## Lipids detected in positive ion mode in tear fluid from healthy human eyes

Tears were collected from healthy volunteers by placing a Schirmer paper strip in the lower conjunctival sac for five minutes, and lipids were extracted from the strip and analysed by reversed-phase LC-MS/MS in positive ion mode. Schirmer strips take up the aqueous tear fluid together with shed ocular surface cells and some meibomian gland oil.

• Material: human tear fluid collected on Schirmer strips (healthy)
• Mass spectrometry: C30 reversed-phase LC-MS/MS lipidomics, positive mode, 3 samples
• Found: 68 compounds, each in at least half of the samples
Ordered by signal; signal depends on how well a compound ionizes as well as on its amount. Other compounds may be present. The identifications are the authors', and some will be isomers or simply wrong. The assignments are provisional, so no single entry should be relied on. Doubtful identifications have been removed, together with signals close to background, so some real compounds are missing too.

• SM 34:1;O2
• SM 34:0;O2
• LPE 16:0
• SM 42:2;O2
• SM 42:1;O2
• SM 36:1;O2
• SM 40:1;O2
• PE 18:0_18:2
• PE 16:0_18:1
• TG 14:0_16:0_18:1
• CAR 2:0
• SM 38:1;O2
• PS 18:0_18:1
• TG 16:0_18:1_18:1
• TG 14:0_16:0_18:0
• PE 18:1_18:1
• TG 14:0_16:0_16:1
• SM 41:1;O2
• TG 16:0_18:2_18:2
• SM 32:1;O2
• TG 16:0_18:0_18:1
• SM 34:2;O2
• DG 16:0_18:2
• CAR 5:0
• CAR 16:0
• TG 14:0_14:0_16:0
• TG 16:0_17:0_18:1
• Cer 18:1;O2/24:1
• TG 18:0_18:2_18:2
• PE 18:0_18:1
• TG 16:0_16:0_17:0
• CAR 18:1
• PE 18:0_20:4
• TG 15:0_16:0_18:0
• CAR 18:0
• PC 32:0
• Cer 18:1;O2/24:0
• SM 36:2;O2
• TG 16:0_18:0_18:0
• CAR 3:0
• PE 16:0_20:4
• TG 14:0_16:1_18:2
• Cer 18:1;O2/22:0
• TG 17:0_18:1_18:2
• SM 38:2;O2
• DG 18:0_18:2
• TG 15:0_16:1_18:1
• CAR 14:1
• SM 36:0;O2
• HexCer 18:1;O2/16:0
• SM 44:2;O2
• Cer 18:1;O2/18:0
• Cer 18:1;O2/20:0
• Cer 18:0;O2/24:0
• SM 41:2;O2
• Cer 18:1;O2/23:0
• CAR 16:1
• CAR 14:0
• SM 40:0;O2
• PC 38:4
• CAR 18:2
• SM 42:0;O2
• PE 18:1_20:4
• PE 18:0_22:6
• DG 16:0_18:1
• CAR 4:0
• PC 36:1
• PC 30:0

Sphingomyelins dominate the top of the list, with SM 34:1 well ahead of everything else. Triacylglycerols, including species with odd-chain fatty acids, and a series of acylcarnitines from acetylcarnitine upward are also prominent.